**TG 18:2_20:5_22:6**

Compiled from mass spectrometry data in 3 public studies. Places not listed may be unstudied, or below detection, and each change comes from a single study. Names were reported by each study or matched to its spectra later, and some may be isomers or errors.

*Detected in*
kidney marrow (Danio rerio)	1 study
blood plasma (Homo sapiens)	1 study
liver (Mus musculus)	1 study